Plasma lipids in critical versus non-critical COVID-19 in hospitalized adults (Homo sapiens, negative-mode LC-MS lipidomics)

Citrate plasma was taken from adults hospitalized with RT-PCR-confirmed SARS-CoV-2 infection in northern Italy early in the pandemic. Critical patients had respiratory failure and were in intensive care on mechanical ventilation, and all of them received hydroxychloroquine. Non-critical patients needed oxygen but no ventilation. Lipids were extracted with methanol and MTBE and measured by reversed-phase LC-MS/MS in negative ion mode, with estimated concentrations from deuterated class standards.

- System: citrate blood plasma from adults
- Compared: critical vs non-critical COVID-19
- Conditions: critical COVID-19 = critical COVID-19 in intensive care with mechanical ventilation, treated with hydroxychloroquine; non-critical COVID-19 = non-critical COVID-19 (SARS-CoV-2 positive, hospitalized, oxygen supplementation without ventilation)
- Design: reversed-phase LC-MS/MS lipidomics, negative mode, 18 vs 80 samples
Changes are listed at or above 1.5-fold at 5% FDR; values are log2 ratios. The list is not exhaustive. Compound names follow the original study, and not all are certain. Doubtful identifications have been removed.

Of 79 compounds tested, 31 were higher and none lower in “critical COVID-19” than in “non-critical COVID-19”.

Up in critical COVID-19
- LPE 18:2  +1.9, 16/18 agree, q=3e-06
- LPE 22:5  +1.6, 16/18 agree, q=6e-05
- PE 18:0_18:1  +1.5, 17/18 agree, q=5e-07
- LPE 20:4  +1.5, 16/18 agree, q=6e-05
- LPE 20:3  +1.4, 16/18 agree, q=0.0004
- LPE 22:4  +1.4, 16/18 agree, q=0.004
- LPE 22:6  +1.4, 16/18 agree, q=0.0003
- LPE 18:1  +1.4, 16/18 agree, q=1e-05
- PC 16:0_20:5  +1.3, 15/18 agree, q=9e-07
- FA 18:2  +1.2, 16/18 agree, q=2e-06
- ST 27:1;O;S  +1.2, 16/18 agree, q=5e-07
- PE 18:1_18:1  +1.2, 17/18 agree, q=2e-06
- PE O-18:2_18:2  +1.1, 14/18 agree, q=4e-05
- PC 18:0_18:1  +1.1, 18/18 agree, q=2e-07
- PE 16:0_18:1  +1.1, 16/18 agree, q=0.0003
- PE O-18:1_18:2  +1.0, 15/18 agree, q=0.0001
- PE 16:0_18:2  +1.0, 15/18 agree, q=0.0003
- PE O-16:1_18:2  +0.9, 13/18 agree, q=0.001
- PE 18:1_18:2  +0.9, 16/18 agree, q=7e-05
- FA 22:6  +0.9, 13/18 agree, q=0.003
- PI 18:1_18:2  +0.9, 16/18 agree, q=0.02
- FA 18:1  +0.9, 16/18 agree, q=3e-05
- LPC 18:2  +0.9, 15/18 agree, q=0.005
- PI 18:1_20:4  +0.8, 15/18 agree, q=0.0004
- PC 18:0_18:2  +0.8, 17/18 agree, q=5e-07
- LPE 18:0  +0.8, 16/18 agree, q=0.002
- PE O-16:1_22:6  +0.8, 15/18 agree, q=3e-06
- PC 16:0_18:1  +0.7, 18/18 agree, q=1e-05
- PC 16:0_18:2  +0.7, 18/18 agree, q=9e-07
- PI 17:0_20:4  +0.7, 15/18 agree, q=0.006
- PE O-18:2_22:6  +0.7, 17/18 agree, q=4e-06

Lysophosphatidylethanolamines with polyunsaturated chains lead the list, joined by free linoleic, oleic and docosahexaenoic acids. Together these are the products expected when phospholipase A2 cuts fatty acids from membrane phospholipids. Critical patients differ in more than disease severity, including ventilation, sedation, nutrition and drug treatment, so some of these differences may reflect intensive care itself rather than the virus.